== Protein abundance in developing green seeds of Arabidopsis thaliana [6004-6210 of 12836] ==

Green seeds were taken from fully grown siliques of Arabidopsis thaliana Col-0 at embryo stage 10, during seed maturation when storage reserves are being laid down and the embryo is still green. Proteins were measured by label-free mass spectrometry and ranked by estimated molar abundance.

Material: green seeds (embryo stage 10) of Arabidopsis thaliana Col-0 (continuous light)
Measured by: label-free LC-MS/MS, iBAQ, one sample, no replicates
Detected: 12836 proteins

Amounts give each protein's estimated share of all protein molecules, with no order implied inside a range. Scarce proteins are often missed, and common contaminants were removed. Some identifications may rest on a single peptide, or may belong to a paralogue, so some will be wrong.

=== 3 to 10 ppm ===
4-coumarate--CoA ligase 3 (4CL3) [Q9S777]; Indole-3-acetaldehyde oxidase (AAO2) [Q7G192]; ABC transporter A family member 2 (ABCA2) [Q84K47]; ABC transporter B family member 20 (ABCB20) [Q9M3B9]; ABC transporter I family member 11, chloroplastic (ABCI11) [Q8LEF6]; AIG2-like protein C (AIG2LC) [A2RVS4]; AP2-like ethylene-responsive transcription factor AIL6 (AIL6) [Q52QU2]; Phospholipid-transporting ATPase 3 (ALA3) [Q9XIE6]; Annexin D7 (ANNAT7) [Q9LX07].
Rac-like GTP-binding protein ARAC3 (ARAC3) [Q38912]; Rac-like GTP-binding protein ARAC4 (ARAC4) [Q38919]; Probable membrane metalloprotease ARASP2, chloroplastic (ARASP2) [O23053]; Acireductone dioxygenase 4 (ARD4) [Q8H185]; ADP-ribosylation factor-like protein 8b (ARL8B) [Q93Y31]; ARO2 [AT5G66200]; Actin-related protein 9 (ARP9) [Q9LSW2]; SET domain-containing protein (At1g01920) [AT1G01920]; Nitroreductase family protein (At1g02020) [AT1G02020].
UPF0725 protein At1g02770 (At1g02770) [Q9SRX1]; ATPase family AAA domain-containing protein At1g05910 (At1g05910) [F4IAE9]; Thioredoxin-like 4, chloroplastic (At1g07700) [Q9C5C5]; Thioredoxin-like 1-1, chloroplastic (At1g08570) [O64654]; Endoplasmic reticulum transmembrane protein (At1g11905) [AT1G11905]; Uncharacterized protein At1g12800 (At1g12800) [AT1G12800]; Alpha/beta-Hydrolases superfamily protein (At1g17430) [AT1G17430]; Alcohol dehydrogenase-like 2 (At1g22440) [Q9SK87]; Cyclin-D1-binding protein (At1g22970) [AT1G22970].
Polyketide cyclase/dehydrase and lipid transport superfamily protein (At1g23120) [AT1G23120]; Uncharacterized protein At1g27385 (At1g27385) [AT1G27385]; F3M18.16 (At1g28400) [AT1G28400]; At1g29320 (At1g29320) [AT1G29320]; BTB/POZ domain-containing protein At1g30440 (At1g30440) [Q9S9Q9]; MuDR family transposase (At1g49920) [AT1G49920]; (thale cress) hypothetical protein (At1g51580) [AT1G51580]; Large ribosomal subunit protein uL22c (At1g52370) [AT1G52370]; Uncharacterized protein At1g53645 (At1g53645) [AT1G53645].
F-box/kelch-repeat protein At1g64840 (At1g64840) [Q9XIR1]; (thale cress) hypothetical protein (At1g66900) [AT1G66900]; AT1G67580; Probable leucine-rich repeat receptor-like protein kinase At1g68400 (At1g68400) [Q9M9C5]; COP1-interacting protein-like protein (At1g72410) [AT1G72410]; (thale cress) hypothetical protein (At1g79720) [AT1G79720]; Protein MAIN-LIKE 2 (At2g04865) [F4IFD0]; UPF0548 protein At2g17695 (At2g17695) [Q8GXB1]; Thioredoxin domain-containing protein 9 homolog (At2g18990) [O64628].
At2g24860/F27C12.22 (At2g24860) [AT2G24860]; AT2G27900 protein (At2g27900) [AT2G27900]; Zinc finger CCCH domain-containing protein 24 (At2g28450) [Q8L7S3]; Acyl-coenzyme A thioesterase 13 (At2g29590) [AT2G29590]; Uncharacterized protein At2g36480 (At2g36480) [AT2G36480]; Acyl-CoA-binding domain protein (At2g37195) [AT2G37195]; At2g44200/F6E13.34 (At2g44200) [AT2G44200]; RNA-binding (RRM/RBD/RNP motifs) family protein (At2g44710) [AT2G44710]; Uncharacterized protein At2g44970 (At2g44970) [AT2G44970].
Uncharacterized protein At2g46560 (At2g46560) [AT2G46560]; (thale cress) hypothetical protein (At3g05850) [AT3G05850]; At3g13800 (At3g13800) [AT3G13800]; AT3G16230 protein (At3g16230) [AT3G16230]; Probable receptor-like protein kinase At3g17420 (At3g17420) [Q9LRP3]; Serine aminopeptidase S33 domain-containing protein (At3g23540) [AT3G23540]; Uncharacterized protein At3g24490 (At3g24490) [AT3G24490]; At3g26990 (At3g26990) [AT3G26990]; Uncharacterized protein (At3g46630) [AT3G46630].
Zinc finger CCCH domain-containing protein 42 (At3g47120) [Q9SD61]; Zinc finger CCCH domain-containing protein 43 (At3g48440) [Q9STM4]; AT3G49490; Uncharacterized protein At3g51620 (At3g51620) [AT3G51620]; (thale cress) hypothetical protein (At3g52220) [AT3G52220]; Transducin/WD40 repeat-like superfamily protein (At3g53390) [AT3G53390]; AT3G58110; Quinoprotein amine dehydrogenase, beta chain-like RIC1-like guanyl-nucleotide exchange factor (At3g61480) [AT3G61480]; AT4g12830/T20K18_180 (At4g12830) [AT4G12830].
Uncharacterized protein (At4g15380) [AT4G15380]; AT4G16770 protein (At4g16770) [AT4G16770]; AT4G17420; (thale cress) hypothetical protein (At4g17650) [AT4G17650]; GDSL esterase/lipase At4g18970 (At4g18970) [Q93YW8]; GD3B (At4g20720) [AT4G20720]; AT4G23490 protein (At4g23490) [AT4G23490]; At4g25870 (At4g25870) [AT4G25870]; 26S proteasome regulatory particle chain RPT6-like protein (At4g27680) [AT4G27680].
(thale cress) hypothetical protein (At4g30060) [AT4G30060]; At4g34412 (At4g34412) [AT4G34412]; Late embryogenesis abundant protein LEA-2 subgroup domain-containing protein (At4g35170) [AT4G35170]; Pentatricopeptide repeat-containing protein At4g35850, mitochondrial (At4g35850) [Q8VYR5]; Endoglucanase 24 (At4g39010) [Q93YQ7]; Methyltransferase (At5g01710) [AT5G01710]; Uncharacterized protein At5g06220 (At5g06220) [AT5G06220]; Leucine-rich repeat (LRR) family protein (At5g07910) [AT5G07910]; Uncharacterized protein At5g10060 (At5g10060) [AT5G10060].
Uncharacterized protein At5g11240 (At5g11240) [AT5G11240]; Thioredoxin superfamily protein (At5g11640) [AT5G11640]; (thale cress) hypothetical protein (At5g15680) [AT5G15680]; Tudor domain protein (DUF1767) (At5g19950) [AT5G19950]; Myosin XI-K headless derivative (At5g20470) [AT5G20470]; AT5G37360; C2H2-type domain-containing protein (At5g40710) [AT5G40710]; GDSL esterase/lipase At5g45920 (At5g45920) [Q6NMR9]; At5g48680 (At5g48680) [AT5G48680].
Alpha-taxilin-like protein (At5g50840) [AT5G50840]; Putative defensin-like protein 283 (At5g56369) [Q2L6T1]; AT5G64190; Autophagy protein 5 (ATG5) [Q9FFI2]; Defensin-like protein 194 (ATTI3) [O22867]; Auxilin-related protein 1 (AUXI1) [Q9SU08]; Protein BONZAI 3 (BON3) [Q5XQC7]; Serine/threonine-protein kinase BSK8 (BSK8) [Q9FHD7]; bZIP transcription factor 30 (BZIP30) [Q9SIG8].
bZIP transcription factor 68 (BZIP68) [Q84LG2]; Dual specificity phosphatase Cdc25 (CDC25) [Q8GY31]; Choline transporter protein 1 (CHER1) [Q94AN2]; Polyadenylate-binding protein-interacting protein 8 (CID8) [Q9C8M0]; Chloride channel protein CLC-c (CLC-C) [Q96282]; Heme A synthase COX15 (COX15) [Q9FKT8]; Calcium-dependent protein kinase 12 (CPK12) [Q42396]; Calcium-dependent protein kinase 13 (CPK13) [Q8W4I7]; Calcium-dependent protein kinase 4 (CPK4) [Q38869].
Protein CROWDED NUCLEI 2 (CRWN2) [Q9SAF6]; Cryptochrome-1 (CRY1) [Q43125]; Protein COP1 SUPPRESSOR 2 (CSU2) [F4HVZ5]; Protein CURVATURE THYLAKOID 1C, chloroplastic (CURT1C) [Q9M812]; CAX-interacting protein 4 (CXIP4) [Q84Y18]; Cytochrome P450 86A8 (CYP86A8) [O80823]; E3 ubiquitin protein ligase DRIP2 (DRIP2) [Q94AY3]; FAD-linked sulfhydryl oxidase ERV1 (ERV1) [Q8GXX0]; Protein EXECUTER 2, chloroplastic (EX2) [Q94AT5].
Exocyst complex component EXO84C (EXO84C) [Q9SY60]; Protein phosphatase EYA (EYA) [O82162]; Mitochondrial fission 1 protein A (FIS1A) [Q9M1J1]; Probable inactive ATP-dependent zinc metalloprotease FTSHI 5, chloroplastic (FTSHI5) [F4J3N2]; Gibberellin-regulated protein 12 (GASA12) [Q6GKX7]; Gamma-tubulin complex component 2 (GCP2) [Q9C5H9]; Glycosylinositol phosphorylceramide mannosyl transferase 1 (GMT1) [Q9LY62]; Histone deacetylase 6 (HDA6) [Q9FML2]; Imidazoleglycerol-phosphate dehydratase 2, chloroplastic (HISN5B) [O23346].
Heme oxygenase 1, chloroplastic (HO1) [O48782]; E3 ubiquitin-protein ligase HOS1 (HOS1) [Q84JU6]; Inositol polyphosphate multikinase alpha (IPK2a) [Q9LY23]; Protein IQ-DOMAIN 14 (IQD14) [Q8LPG9]; Transcriptional elongation regulator MINIYO (IYO) [Q8GYU3]; 3-ketoacyl-CoA synthase 9 (KCS9) [Q9SIX1]; Kinesin-like protein KIN-UA (KINUA) [Q9FZ06]; Cyclin-dependent kinase inhibitor 6 (KRP6) [Q0WNX9]; Mediator of RNA polymerase II transcription subunit 8 (MED8) [Q4V3C1].
Maltose excess protein 1, chloroplastic (MEX1) [Q9LF50]; UDP-D-xylose:L-fucose alpha-1,3-D-xylosyltransferase MGP4 (MGP4) [Q9M146]; Protein MEI2-like 2 (ML2) [Q9SJG8]; Protein MRG1 (MRG1) [Q94C32]; Magnesium transporter MRS2-3 (MRS2-3) [Q9LJN2]; WD-40 repeat-containing protein MSI3 (MSI3) [O22469]; Aspartic proteinase NANA, chloroplast (NANA) [Q9LTW4]; External alternative NAD(P)H-ubiquinone oxidoreductase B1, mitochondrial (NDB1) [Q1JPL4]; NifU-like protein 2, chloroplastic (NIFU2) [Q93W20].
Nucleolar complex-associated protein 3 (NOC3) [F4IDJ0]; DNA-directed RNA polymerases II and V subunit 8A (NRPB8A) [O81097]; DNA-directed RNA polymerase III subunit 1 (NRPC1) [F4JXF9]; Nuclear pore complex protein NUP43 (NUP43) [Q24JJ9]; O-fucosyltransferase 30 (OFUT30) [Q1JPM5]; Tryptophan--tRNA ligase, chloroplastic/mitochondrial (OVA4) [Q8RXE9]; Mitochondrial inner membrane protein OXA1-like (OXA1L) [Q9SKD3]; Probable serine/threonine-protein kinase PBL5 (PBL5) [Q9LQQ8]; Probable serine/threonine-protein kinase PBL6 (PBL6) [Q9SIB6].
Pentatricopeptide repeat-containing protein At5g50990 (PCMP-H59) [Q9FI49]; Phospholipid:diacylglycerol acyltransferase 1 (PDAT1) [Q9FNA9]; [Pyruvate dehydrogenase (acetyl-transferring)] kinase, mitochondrial (PDK) [Q9SBJ1]; Prefoldin subunit 3 (PFD3) [P57741]; Probable aquaporin PIP2-5 (PIP2-5) [Q9SV31]; Probable pectinesterase/pectinesterase inhibitor 23 (PME23) [Q8GXA1]; Pectinesterase 31 (PME31) [Q9LVQ0]; PLASTID TRANSCRIPTIONALLY ACTIVE protein 6, chloroplastic (PTAC6) [Q9XI19]; Mitochondrial uncoupling protein 2 (PUMP2) [Q9ZWG1].
Vesicle-associated protein 2-1 (PVA21) [Q9LVU1]; Abscisic acid receptor PYL2 (PYL2) [O80992]; Retinoblastoma-related protein 1 (RBR1) [Q9LKZ3]; Protein RISC-INTERACTING CLEARING 3'-5' EXORIBONUCLEASE 2 (RICE2) [Q9FNG3]; Exosome complex component RRP4 homolog (RRP4) [Q9ZVT7]; Exosome complex component RRP41 homolog (RRP41) [Q9SP08]; SAE1B-2 [AT5G50680]; Serine acetyltransferase 3, mitochondrial (SAT3) [Q39218]; Protein SHOOT GRAVITROPISM 6 (SGR6) [F4IP13].
Probable inactive shikimate kinase like 2, chloroplastic (SKL2) [O82290]; Shewanella-like protein phosphatase 2 (SLP2) [Q944L7]; Pre-mRNA-splicing factor SLU7-B (SMP2) [O23174]; E3 ubiquitin-protein ligase SPL2 (SPL2) [Q9SYH3]; Serine/threonine-protein kinase SRK2D (SRK2D) [Q39192]; Sugar transport protein 12 (STP12) [O65413]; Sulfate transporter 1.1 (SULTR1;1) [Q9SAY1]; Histone-lysine N-methyltransferase, H3 lysine-9 specific SUVH1 (SUVH1) [Q9FF80]; SWR1-complex protein 4 (SWC4) [Q8VZL6].
Bidirectional sugar transporter SWEET12 (SWEET12) [O82587]; Transcription initiation factor TFIID subunit 4b (TAF4B) [F4K4L7]; Putative myrosinase 3 (TGG3) [Q3E8E5]; THO complex subunit 2 (THO2) [F4IAT2]; Mitochondrial import receptor subunit TOM20-4 (TOM20-4) [P82805]; Protein TONNEAU 1b (TON1B) [Q9FQ24]; Protein TORMOZ EMBRYO DEFECTIVE (TOZ) [Q9LFE2]; Arogenate dehydrogenase 1, chloroplastic (TYRAAT1) [Q944B6]; Ubiquitin-conjugating enzyme E2 6 (UBC6) [P42750].
UDP-glycosyltransferase 76C1 (UGT76C1) [Q9FI99]; UDP-rhamnose/UDP-galactose transporter 2 (URGT2) [Q9LPU2]; Villin-1 (VLN1) [O81643]; Protein WVD2-like 4 (WDL4) [Q9SJ62]; WD repeat-containing protein 55 (WDR55) [O80775]; XBCP3 [AT1G09850]; Extra-large guanine nucleotide-binding protein 3 (XLG3) [Q9C516]; Xylulose 5-phosphate/phosphate translocator, chloroplastic (XPT) [Q9LF61]; Zinc transporter 4, chloroplastic (ZIP4) [O04089].